# 2,4-Dihydroxybutanoic acid

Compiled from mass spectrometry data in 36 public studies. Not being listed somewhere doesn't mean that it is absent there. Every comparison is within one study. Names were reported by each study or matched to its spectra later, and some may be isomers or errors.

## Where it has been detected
feces (Homo sapiens): 3 studies
urine (Homo sapiens): 2 studies
breast milk (Homo sapiens): 2 studies
gastrocnemius muscle (Mus musculus): 2 studies
brain (Mus musculus): 2 studies
leaf (Amaranthus caudatus): 1 study
leaf (Amaranthus cruentus): 1 study
leaf (Amaranthus hypochondriacus): 1 study
blood serum (Homo sapiens): 1 study
colostrum (Homo sapiens): 1 study
skin (Homo sapiens): 1 study
patient-derived xenograft tumor (Homo sapiens with Mus musculus): 1 study
breast tumor (Homo sapiens): 1 study
glioblastoma xenograft (Homo sapiens with Mus musculus): 1 study
blood plasma (Homo sapiens): 1 study
pancreas (Homo sapiens): 1 study
Panc 10.05 cells (Homo sapiens): 1 study
ISE6 cells (Ixodes scapularis): 1 study
ISE6 cells (Ixodes scapularis with Anaplasma phagocytophilum): 1 study
ISE6 cells (Ixodes scapularis with Borrelia burgdorferi): 1 study
ISE6 cells (Ixodes scapularis with Rickettsia buchneri): 1 study
cecal contents (Mus musculus): 1 study
lens (Mus musculus): 1 study
epididymal white adipose tissue (Mus musculus): 1 study
skeletal muscle (Mus musculus): 1 study
visceral white adipose tissue (Mus musculus): 1 study
prostate (Mus musculus): 1 study
placenta (Mus musculus): 1 study
quadriceps muscle (Mus musculus): 1 study
striatum (Mus musculus): 1 study
liver (Mus musculus): 1 study
feces (Mus musculus): 1 study
grain (Oryza sativa): 1 study
root (Panicum virgatum with Laccaria bicolor): 1 study
cecal content (Rattus norvegicus): 1 study
cultured cells (Staphylococcus aureus): 1 study
heart (Sus scrofa): 1 study
leaf (Vitis vinifera): 1 study
supragingival dental plaque (microbial community with Homo sapiens): 1 study

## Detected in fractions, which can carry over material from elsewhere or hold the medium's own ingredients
seedling, exudate (Arabidopsis thaliana): 1 study
cultured cells, culture medium (Enterococcus faecalis): 1 study
cultured cells, culture medium (Gardnerella vaginalis): 1 study
cultured cells, culture medium (Morganella morganii): 1 study
cultured cells, culture medium (Proteus mirabilis): 1 study
cultured cells, culture medium (Providencia stuartii): 1 study
cultured cells, culture medium (Staphylococcus aureus): 1 study

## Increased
lenses of wild-type C57BL/6J mice; postnatal day 3 vs embryonic day 18: 3.8-fold (n=4)

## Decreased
mid-brain segment including basal ganglia of C57BL/6 mice; postnatal day 56 vs postnatal day 21, vehicle-treated: 2.4-fold (n=6)
feces of female C57BL/6J mice; antibiotic treatment vs untreated: 4.6-fold (n=8)
mature unmilled grains of Asian rice (Oryza sativa) varieties; black rice varieties vs brown rice varieties: 1.7-fold (n=4)
leaves of field-grown Vitis vinifera 'Malvasia Fina' vines; esca scorched leaves vs healthy vines: 1.7-fold (n=6)
liver of C57BL/6 mice; postnatal day 56 vs postnatal day 21, vehicle-treated: 2.8-fold (n=6)